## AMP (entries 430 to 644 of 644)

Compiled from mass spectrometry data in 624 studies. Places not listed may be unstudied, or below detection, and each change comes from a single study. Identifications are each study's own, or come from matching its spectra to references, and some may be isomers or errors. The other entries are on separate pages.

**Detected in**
- ileum (Sus scrofa) [1 study]
- cultured cells (Synechococcus sp.) [1 study]
- pupa (Telenomus remus) [1 study]
- larva (Thitarodes xiaojinensis) [1 study]
- larva (Thitarodes xiaojinensis with Ophiocordyceps sinensis) [1 study]
- feces (Trachemys scripta elegans) [1 study]
- fruiting body (Tremella fuciformis) [1 study]
- anther (Triticum aestivum with Fusarium graminearum) [1 study]
- grain (Triticum aestivum) [1 study]
- epimastigotes (Trypanosoma cruzi) [1 study]
- cultured cells (Vibrio harveyi) [1 study]
- cultured cells (Vibrio parahaemolyticus) [1 study]
- seed (Vicia faba) [1 study]
- cultured cells (Yarrowia lipolytica) [1 study]
- leaf (Zea mays) [1 study]
- aerobic granular sludge (microbial community) [1 study]
- cultured cells (microbial community) [1 study]
- enrichment culture (microbial community) [1 study]
- compost (microbial community with Agaricus bisporus) [1 study]
- rhizosphere (microbial community with Nicotiana tabacum) [1 study]
- fermented soybean (microbial community with Glycine max) [1 study]
- seawater (microbial community) [1 study]
- supragingival dental plaque (microbial community with Homo sapiens) [1 study]
- hindgut (microbial community with Bombus terrestris) [1 study]

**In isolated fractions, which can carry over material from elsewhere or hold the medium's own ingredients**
- cultured cells, culture medium (Akkermansia muciniphila) [1 study]
- cultured cells, extracellular vesicles (Alicyclobacillus acidoterrestris) [1 study]
- cell suspension culture, soluble fraction (Arabidopsis thaliana) [1 study]
- leaf surface, surface wash (Arabidopsis thaliana) [1 study]
- cultured cells, culture medium (Aspergillus fumigatus) [1 study]
- cultured cells, culture medium (Bacillus subtilis) [1 study]
- root apoplastic fluid, culture medium (Brassica rapa with Pseudomonas sp.) [1 study]
- duodenum, mucus (Camelus bactrianus) [1 study]
- jejunum, mucus (Camelus bactrianus) [1 study]
- ileum, mucus (Camelus bactrianus) [1 study]
- cultured cells, culture medium (Enterococcus faecalis) [1 study]
- cultured cells, culture medium (Enterococcus faecium) [1 study]
- culture medium (Escherichia coli) [1 study]
- cell lysate, cell extract (Escherichia coli) [1 study]
- cultured cells, culture medium (Escherichia coli) [1 study]
- seawater, dissolved metabolites (Gorgonia ventalina) [1 study]
- gastric cancer organoids, culture medium (Homo sapiens) [1 study]
- red blood cells, erythrocytes (Homo sapiens) [1 study]
- SNU-368 cells, cytosol (Homo sapiens) [1 study]
- cultured cells, culture medium (Lacticaseibacillus rhamnosus) [1 study]
- cultured cells, culture medium (Limosilactobacillus fermentum) [1 study]
- proximal colon, mucus (Mus musculus) [1 study]
- mid colon, mucus (Mus musculus) [1 study]
- distal colon, mucus (Mus musculus) [1 study]
- bone marrow-derived macrophages, culture medium (Mus musculus) [1 study]
- MSIE cells, culture medium (Mus musculus) [1 study]
- seawater, dissolved metabolites (Porites astreoides) [1 study]
- hydroponic culture solution, root exudates (Pseudostellaria heterophylla) [1 study]
- hydroponic culture solution, root exudates (Pseudostellaria heterophylla with Peucedanum praeruptorum) [1 study]
- cultured cells, culture medium (Saccharomyces cerevisiae) [1 study]
- seawater, dissolved metabolites (Siderastrea siderea) [1 study]
- cultured cells, culture medium (Streptomyces sp. HU2014) [1 study]
- cultured cells, culture medium (Thalassiosira pseudonana) [1 study]
- seawater, dissolved fraction (microbial community) [1 study]
- sponge-associated seawater, dissolved organic matter (microbial community with Iotrochota birotulata) [1 study]
- sponge-associated seawater, dissolved organic matter (microbial community with Niphates digitalis) [1 study]
- sponge-associated seawater, dissolved organic matter (microbial community with Verongula rigida) [1 study]
- coral reef seawater, dissolved fraction (microbial community) [1 study]
- coral reef seawater, dissolved organic matter (microbial community) [1 study]

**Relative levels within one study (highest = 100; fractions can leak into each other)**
- Homo sapiens: red blood cells 100, blood 16, blood plasma 3
- Homo sapiens: red blood cells 100, blood 54, blood plasma 2

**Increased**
- Newcastle disease virus infection (MOI 3, 24 h) vs mock [human A549 lung carcinoma cells]: 2.9-fold (n=5)
- acute GVHD onset vs no GVHD (day 90), allogeneic stem cell transplant recipients [human EDTA blood plasma from adults in HLA-identical sibling stem cell transplant pairs]: 1.7-fold (n=26)
- COVID-19 convalescents with faded antibodies vs healthy [human blood plasma]: 2.7-fold (n=30)
- Saccharomyces boulardii vs none, both with acute pancreatitis [blood serum of C57BL/6 mice with cerulein-induced acute pancreatitis]: 7.1-fold (n=6)
- LPS (4 h) then ATP (30 min) vs unstimulated, wild type [culture supernatant of mouse bone marrow-derived macrophages]: 1.8-fold (n=8)
- Coxsackievirus A6 infection (5 dpi) vs uninfected [brain of ICR mice]: 1.8-fold (n=6)
- tumour vs adjacent normal tissue, patients over 65 [breast tissue from women with hormone receptor-positive invasive breast cancer]: 28-fold (n=9)
- maturation stage (about 175-180 days) vs expansion stage (115 days) [bulbils of field-grown Tiegun yam (Dioscorea polystachya)]: 2.3-fold (n=6)
- intestinal Muc2 knockout vs wild type, both with cerulein-induced acute pancreatitis [cecal contents of mice]: 1.8-fold (n=5)
- Charles River (hyperparasitemia-susceptible) vs Jackson (resistant) vendor mice [cecal content of 7-week-old female C57BL/6 mice]: 2.4-fold (n=6)
- Envigo (hyperparasitemia-susceptible) vs Jackson (resistant) vendor mice [cecal content of 7-week-old female C57BL/6 mice]: 7.2-fold (n=6)
- DSS-induced colitis vs healthy control [colon tissue of male C57BL/6 mice]: 1.7-fold (n=6)
- saline-alkali stress (pH 8.5, 0.5% NaCl) vs normal medium [colonies of Bacillus siamensis BT-9-1 grown on YM agar]: 2.6-fold (n=3)
- sertraline 1960 µg/L (24 h) vs DMSO solvent control [cultured cells of the green microalga Raphidocelis subcapitata]: 1.8-fold (n=5)
- sertraline 4900 µg/L (24 h) vs DMSO solvent control [cultured cells of the green microalga Raphidocelis subcapitata]: 1.6-fold (n=4)
- uric acid (6400 µmol/L, 48 h) vs MRS medium alone [conditioned MRS medium of Lacticaseibacillus rhamnosus M2b cultures]: 1.8-fold (n=6)
- day 6 stationary phase vs exponential growth, control [Saccharomyces cerevisiae cells expressing analog-sensitive PKA]: 20-fold (n=4)
- Scytosiphon lomentaria polysaccharides vs untreated [Vibrio harveyi cells]: 7.2-fold (n=6)
- ASN2 deletion vs wild type [Candida glabrata cells cultured in DMEM for 3 h]: 6-fold (n=6)
- pooled human serum vs RPMI 1640 medium [cells of Streptococcus pyogenes strain PS006 (M28)]: 3.9-fold (n=6)
- pooled human serum vs RPMI 1640 medium [cells of Streptococcus pyogenes strain PS003 (M77)]: 2.4-fold (n=6)
- 0% glucose (fasting) vs 2% glucose [Schizosaccharomyces pombe 972 h- cells grown in EMM2 minimal medium]: 1.6-fold (n=3)
- 42 °C vs 37 °C, both on glucose [Escherichia coli K-12 cells grown in shake flasks]: 1.5-fold (n=3)
- stationary phase (1 d) vs exponential phase, on glucose [Escherichia coli K-12 cells grown in shake flasks]: 21-fold (n=3)
- stationary phase (3 d) vs exponential phase, on glucose [Escherichia coli K-12 cells grown in shake flasks]: 150-fold (n=3)
- tylosin-selected macrolide-resistant strain vs sensitive parent strain [Streptococcus suis ATCC 700794 cells grown in Todd-Hewitt broth to exponential phase]: 1.8-fold (n=6)
- micrococcin P1 plasmid pD4-19 vs plasmid-free [Staphylococcus aureus RN4220 cells grown 5 h in basic medium]: 2.3-fold (n=3)
- growth rate 0.2/h vs 0.1/h, both nitrogen-limited [Saccharomyces cerevisiae FY1679 cells from chemostat cultures]: 2-fold (n=3)
- 50 vs 30 days after pollination [embryos of developing Juglans mandshurica fruit]: 13-fold (n=3)
- 70 vs 30 days after pollination [embryos of developing Juglans mandshurica fruit]: 4.1-fold (n=3)
- 22-24 h vs 4-6 h after laying, dsGFP control embryos [embryos laid by blood-fed Anopheles gambiae females]: 3.8-fold (n=3)
- 36-38 h vs 4-6 h after laying, dsGFP control embryos [embryos laid by blood-fed Anopheles gambiae females]: 5.9-fold (n=3)
- OGDH CRISPRi knockdown (doxycycline 4 days) vs uninduced [primed human embryonic stem cells carrying doxycycline-inducible CRISPRi against OGDH]: 4.1-fold (n=6)
- non-absorbable antibiotics vs saline, both after total lung irradiation [feces of mice]: 2.6-fold (n=6)
- day 5 pre-fermentation vs day 0 steamed beans [black soybeans during Sojae Semen Praeparatum fermentation]: 31-fold (n=3)
- day 20 post-fermentation vs day 0 steamed beans [black soybeans during Sojae Semen Praeparatum fermentation]: 36-fold (n=3)
- black rice varieties vs brown rice varieties [mature unmilled grains of Asian rice (Oryza sativa) varieties]: 12-fold (n=4)
- red rice varieties vs brown rice varieties [mature unmilled grains of Asian rice (Oryza sativa) varieties]: 8.1-fold (n=4)
- fumin mutant vs iso31 control [heads of mixed-sex adult Drosophila melanogaster on the iso31 background]: 3.6-fold (n=5)
- chronic unpredictable mild stress (4 weeks) vs unstressed control [hippocampus of male C57BL/6J mice]: 2-fold (n=6)
- IDH1 overexpression vs empty vector [human nasopharyngeal carcinoma HONE-1 cells]: 2.8-fold (n=6)
- loquat honey vs loquat nectar [mature loquat (Eriobotrya japonica) honey made by honey bees vs floral nectar of loquat (Eriobotrya japonica)]: 17-fold (n=3)
- unilateral ischemia-reperfusion vs sham surgery (day 10) [kidney of adult male C57BL/6 mice]: 22-fold (n=4)
- ino80 mutant vs wild type, 0 h after inoculation [leaves of 5-6-week-old Arabidopsis thaliana plants]: 1.7-fold (n=6)
- ino80 mutant vs wild type, 6 h after Botrytis cinerea inoculation [leaves of 5-6-week-old Arabidopsis thaliana plants]: 2.4-fold (n=6)
- ino80 mutant vs wild type, 12 h after Botrytis cinerea inoculation [leaves of 5-6-week-old Arabidopsis thaliana plants]: 2-fold (n=6)
- 48 h re-watering vs 96 h PEG-6000 osmotic stress [leaves of Zea mays B73 seedlings]: 1.5-fold (n=3)
- 35S::sp-GhJAZ24 transgenic vs wild type [leaves of Nicotiana benthamiana plants]: 2.6-fold (n=6)
- cultivar Emerald Tassels vs Coral Fountain [leaves of 2-month-old greenhouse-grown Amaranthus caudatus plants]: 2.2-fold (n=3)
- white tea vs black tea processing [hot-water extracts of tea shoots (one bud with three leaves) of Camellia sinensis cultivar Fuding Dabaicha]: 1.5-fold (n=6)
- P. syringae DC3000 vs mock (24 h), med25 mutant [leaves of 5-week-old Arabidopsis thaliana plants (Col-0 background)]: 1.6-fold (n=4)
- P. syringae DC3000 vs mock (24 h), cdk8 mutant [leaves of 5-week-old Arabidopsis thaliana plants (Col-0 background)]: 1.9-fold (n=4)
- high altitude (4250 m) vs low altitude (2960 m) population [liver of adult male wild toad-headed lizards (Phrynocephalus vlangalii)]: 2.4-fold (n=10)
- early-stage lung adenocarcinoma tumour vs paired normal adjacent tissue [resected lung tissue from patients with early-stage lung adenocarcinoma]: 3.1-fold (n=65)
- 4 months old vs 2 months old [ovaries of female Jining Gray goats]: 2.1-fold (n=5)
- KMT9α siRNA knockdown vs control siRNA (72 h) [human PC-3M prostate cancer cells]: 13-fold (n=6)
- M1 polarization with LPS ± IFN-γ (12 h) vs unpolarized [thioglycolate-elicited peritoneal macrophages of mice, adherence-purified in culture]: 2.1-fold (n=6)
- M1 polarization with LPS ± IFN-γ (12 h) vs unpolarized, both after GABA [thioglycolate-elicited peritoneal macrophages of mice, adherence-purified in culture]: 1.7-fold (n=6)
- RBP6 induction (day 8) vs uninduced [procyclic-form Trypanosoma brucei 29.13 cells carrying tetracycline-inducible RBP6 overexpression, grown in glucose-free SDM-80]: 1.8-fold (n=3)
- ISC1 strains vs Core Group strains [cultured Leishmania donovani promastigotes (stationary phase) cloned from clinical isolates]: 1.5-fold (n=4)
- high-fat diet vs control diet, both wild type [dorsolateral prostate lobes of 24-week-old FVB mice]: 1.6-fold (n=6)
- 14 °C vs 26 °C for 4 h [pupae of the egg parasitoid Telenomus remus dissected from Spodoptera frugiperda host eggs]: 1.7-fold (n=6)
- salt stress vs untreated [roots of soybean (Glycine max) plants]: 6.6-fold (n=4)
- summer heat stress vs normal period, heifers [rumen fluid of Holstein heifers]: 5.8-fold (n=6)
- lactating cows vs growing heifers, normal period [rumen fluid of lactating Holstein cows vs rumen fluid of Holstein growing heifers]: 1.8-fold (n=6)
- cultivar Hopi Red Dye vs Golden Giant [mature grains of Amaranthus cruentus]: 3.3-fold (n=3)
- high-protein low-oil substitution line vs Suinong14 [seeds of Glycine max at early maturity (70 days)]: 2.3-fold (n=5)
- acute wound edge day 1 vs unwounded skin [skin biopsies from the lower leg of older human adults]: 2.9-fold (n=13)
- acute wound edge day 7 vs unwounded skin [skin biopsies from the lower leg of older human adults]: 4.3-fold (n=13)
- chronic venous ulcer edge vs unwounded skin [skin biopsies from the lower leg of older human adults]: 7.2-fold (n=9)
- Cth knockout vs wild type, both H. pylori-infected [gastric tissue of H. pylori-infected C57BL/6 mice]: 1.7-fold (n=8)
- 2-deoxyglucose plus metformin vs 2-deoxyglucose alone [human glioblastoma UVW cells expressing the noradrenaline transporter]: 2.4-fold (n=4)

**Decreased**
- Fusarium graminearum co-culture 24 h vs 0 h [anthers of Triticum aestivum plants at flowering]: 9.3-fold (n=3)
- transplant recipients without GVHD (day 90) vs healthy sibling donors [human EDTA blood plasma from adults in HLA-identical sibling stem cell transplant pairs]: 1.6-fold (n=30)
- FH-wildtype RCC vs no-tumor controls [human blood plasma]: 1.9-fold (n=10)
- high-fat diet vs standard diet, NQO1 transgenic [blood serum of adult male C57BL/6J mice]: 1.5-fold (n=5)
- non-responder vs responder [serum of mice from a model of immunotherapy resistance in gastrointestinal cancer]: 1.6-fold (n=9)
- creatine supplementation vs none, both LPS-stimulated in dialyzed-serum medium [LPS-stimulated bone marrow-derived dendritic cells of mice]: 1.8-fold (n=3)
- expansion stage (115 days) vs initiation stage (70 days) [bulbils of field-grown Tiegun yam (Dioscorea polystachya)]: 7.3-fold (n=6)
- broth after Fusobacterium mortiferum growth vs uninoculated broth [brain heart infusion broth culture medium of Fusobacterium mortiferum ATCC 25557]: 1.6-fold (n=4)
- 12 h after re-feeding vs day 6 stationary phase, control [Saccharomyces cerevisiae cells expressing analog-sensitive PKA]: 20-fold (n=4)
- ASN2 deletion vs wild type, both 3 h in DMEM [Candida glabrata cells incubated in DMEM]: 6.7-fold (n=6)
- 1 mM L-asparagine vs unsupplemented, both ASN2 deletion [Candida glabrata cells cultured in DMEM for 3 h]: 2.2-fold (n=6)
- confrontation culture with fungal pathogen vs KH13 grown alone [mycelium of Streptomyces strain KH13 (Streptomyces virginiae) scraped from CPDA plates]: 4.9-fold (n=3)
- phosphorus stress vs nutrient replete [cultured cells of the diatom Chaetoceros affinis CCMP159]: 3-fold (n=3)
- phosphorus stress vs nutrient replete [cultured cells of the coccolithophore Gephyrocapsa oceanica RCC1303]: 41-fold (n=3)
- nitrogen stress vs nutrient replete [cultured cells of the raphidophyte Heterosigma akashiwo CCMP2393]: 2.4-fold (n=3)
- phosphorus stress vs nutrient replete [cultured cells of the raphidophyte Heterosigma akashiwo CCMP2393]: 10-fold (n=3)
- phosphorus stress vs nutrient replete [cultured cells of the haptophyte Prymnesium (Chrysochromulina) polylepis CCMP1757]: 6.4-fold (n=3)
- coevolved isolate B4 vs parental strain [Lactiplantibacillus plantarum cells grown in chemically defined medium with amino acids]: 6.1-fold (n=3)
- pooled human serum (2 h) vs RPMI 1640 medium, strain AJ218 [cells of Klebsiella pneumoniae clinical isolate AJ218]: 1.7-fold (n=6)
- RPMI + galactose vs RPMI + glucose [cells of Streptococcus pneumoniae blood isolate 4559 (serotype 14)]: 16-fold (n=6)
- RPMI + galactose vs RPMI + glucose [cells of Streptococcus pneumoniae ear isolate 947 (serotype 14)]: 4.6-fold (n=6)
- pooled human serum vs RPMI 1640 medium [cells of Streptococcus pyogenes strain SP444 (M4)]: 1.8-fold (n=6)
- 0.1% glucose vs 2% glucose [Schizosaccharomyces pombe 972 h- cells grown in EMM2 minimal medium]: 1.6-fold (n=3)
- zinc stress vs untreated [Streptococcus pneumoniae D39 cells grown in chemically defined medium]: 1.6-fold (n=6)
- adapted citZ mutant vs initial transformant, both carrying pD4-19 [Staphylococcus aureus RN4220 cells grown 5 h in basic medium]: 2-fold (n=3)
- 60 min nitrogen starvation vs before starvation [wild-type Schizosaccharomyces pombe 972 h- cells grown in EMM2 medium]: 2-fold (n=3)
- cobalamin limitation vs cobalamin replete, both under low light [cultures of the diatom Thalassiosira pseudonana CCMP1335]: 1.7-fold (n=3)
- UV-B for 3 h vs control light at 3 h [Mesotaenium endlicherianum SAG 12.97 cells grown on solid medium]: 1.7-fold (n=3)
- 3 h UV-B vs control light, at 4 h [Mesotaenium endlicherianum SAG 12.97 cells grown on solid medium]: 1.8-fold (n=3)
- definitive endoderm vs pluripotent stem cells, wild type [definitive endoderm cells differentiated from human pluripotent stem cells vs human pluripotent stem cells]: 2.4-fold (n=8)
- maternal AgTL2 knockdown vs dsGFP control, embryos at 36-38 h after laying [embryos laid by blood-fed Anopheles gambiae females]: 1.9-fold (n=3)
- 0.2 µM DZNep (4 days) vs DMSO [human erythroblasts differentiated in culture from cord blood CD34+ cells]: 8.4-fold (n=3)
- antibiotic treatment vs untreated [feces of female C57BL/6J mice]: 47-fold (n=8)
- IDGF knockout vs wild type, fourth instar [hemolymph of Bombyx mori larvae of strain N4]: 2.2-fold (n=6)
- IDGF knockout vs wild type, fifth instar [hemolymph of Bombyx mori larvae of strain N4]: 1.8-fold (n=6)
- 3-bromopyruvate (2 h) vs water vehicle [human Hep-G2 hepatoblastoma cells]: 2-fold (n=4)
- menadione (2 h) vs DMSO vehicle [human Hep-G2 hepatoblastoma cells]: 3.1-fold (n=4)
- phenanthrene-9,10-dione (2 h) vs DMSO vehicle [human Hep-G2 hepatoblastoma cells]: 2.8-fold (n=4)
- 2.5 mM metformin vs untreated (24 h), both in 5 mM glucose [human HepG2 hepatocellular carcinoma cells]: 3.1-fold (n=6)
- 2.5 mM metformin vs untreated (48 h), both in 5 mM glucose [human HepG2 hepatocellular carcinoma cells]: 6-fold (n=6)
- 2.5 mM metformin vs untreated (12 h), both without glucose [human HepG2 hepatocellular carcinoma cells]: 2.5-fold (n=6)
- glucose-free vs 5 mM glucose medium (24 h) [human HepG2 hepatocellular carcinoma cells]: 2.6-fold (n=6)
- glucose deprivation (14 h) vs high glucose [human HSC-3 oral squamous cell carcinoma cells]: 31-fold (n=5)
- PEG-6000 osmotic stress (96 h) vs before treatment [leaves of Zea mays B73 seedlings]: 2.1-fold (n=3)
- cultivar Hopi Red Dye vs Golden Giant [leaves of 2-month-old greenhouse-grown Amaranthus cruentus plants]: 74-fold (n=3)
- esca scorched vs chlorotic leaves [leaves of field-grown Vitis vinifera 'Malvasia Fina' vines]: 1.6-fold (n=6)
- med18 mutant vs wild type, both 72 h after P. syringae infection [leaves of 5-week-old Arabidopsis thaliana plants (Col-0 background)]: 1.6-fold (n=4)
- heat stress (39 °C, 10 h/day, 7 days) vs normal temperature, both with saline gavage [liver of 8-week-old Kunming mice]: 1.8-fold (n=3)
- tetracycline vs saline [liver of male ICR mice]: 2.8-fold (n=7)
- mild to moderate hepatic steatosis vs healthy liver [liver of 90-week-old Rhode Island Red hens]: 1.5-fold (n=7)
- niacin-free diet vs normal diet, both with GNE-617 [subcutaneous xenograft tumors of human Lu-139 small cell lung cancer cells in NOG mice]: 3.7-fold (n=4)
- GNE-617 vs untreated, both on niacin-free diet [subcutaneous xenograft tumors of human Lu-139 small cell lung cancer cells in NOG mice]: 3.7-fold (n=4)
- Hi-MYC vs wild type, both on control diet [dorsolateral prostate lobes of 24-week-old FVB mice]: 2.9-fold (n=6)
- Hi-MYC vs wild type, both on high-fat diet [dorsolateral prostate lobes of 24-week-old FVB mice]: 2.5-fold (n=6)
- LPS (1 µg/ml, 24 h) vs vehicle [mouse RAW 264.7 macrophage cells]: 1.6-fold (n=7)
- LPS (100 ng/ml, 24 h) vs untreated [polar metabolite extracts of mouse RAW 264.7 macrophage cells]: 4-fold (n=3)
- elderly (about 76 years) vs young adults (about 30 years) [saliva of healthy human adults after overnight fasting]: 2.5-fold (n=13)
- TFAM knockdown vs control [cytosolic fraction of human SNU-368 hepatocellular carcinoma cells]: 7.7-fold (n=6)
- beinaglutide vs vehicle (7 weeks), both on a high-fat diet [abdominal subcutaneous adipose tissue of C57BL/6J mice]: 2.5-fold (n=6)
- NITD246 (2.5 h) vs DMSO [magnet-purified trophozoite-stage Plasmodium falciparum 3D7-infected human red blood cells]: 2.5-fold (n=3)
- NITD246 vs its inactive analogue (2.5 h) [magnet-purified trophozoite-stage Plasmodium falciparum 3D7-infected human red blood cells]: 1.8-fold (n=6)
- 2-deoxyglucose (24 h) vs untreated [human glioblastoma UVW cells expressing the noradrenaline transporter]: 4.2-fold (n=4)
- 2-deoxyglucose plus metformin (24 h) vs untreated [human glioblastoma UVW cells expressing the noradrenaline transporter]: 1.8-fold (n=4)
- GNE-617 (collected day 7) vs no inhibitor, both on niacin-free diet [Lu-139 small cell lung carcinoma xenograft tumours grown subcutaneously in NOG mice]: 3.7-fold (n=5)

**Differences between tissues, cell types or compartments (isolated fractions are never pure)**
- plasma vs whole blood [Homo sapiens]: 12-fold lower (n=4)
- ileal vs duodenal Peyer's patches [Camelus bactrianus mucus]: 13-fold lower (n=6)
- liver vs dorsal skin, both after ethanol alone [Mus musculus]: 68-fold higher (n=3)
- red blood cells vs plasma, after 10 h fasting [Homo sapiens]: 31-fold higher (n=4)
- red blood cells vs plasma [Homo sapiens]: 17-fold higher (n=3)
- red blood cell fraction vs plasma [Homo sapiens]: 34-fold higher (n=4)
- renal medulla vs renal cortex, wild type [Mus musculus]: 3.1-fold higher (n=11)
- root vs leaf, vegetative stage [Peucedanum praeruptorum]: 8-fold higher (n=3)
- below 1000 m vs upper 150 m [particulate matter (>0.7 µm) collected on GF/F filters from western Atlantic Ocean seawater]: 46-fold lower (n=9)
- below 1000 m vs upper 150 m [particulate matter (0.2–0.7 µm) collected on 0.2 µm Omnipore filters after GF/F filtration of western Atlantic Ocean seawater]: 27-fold lower (n=15)
- 175–930 m vs upper 150 m [particulate matter (>0.7 µm) collected on GF/F filters from western Atlantic Ocean seawater]: 9.3-fold lower (n=19)
- 175–930 m vs upper 150 m [particulate matter (0.2–0.7 µm) collected on 0.2 µm Omnipore filters after GF/F filtration of western Atlantic Ocean seawater]: 17-fold lower (n=18)
- stem vs leaf, vegetative stage [Peucedanum praeruptorum]: 4.8-fold higher (n=3)
- striatum vs cortex, saline controls [Rattus norvegicus]: 2-fold lower (n=5)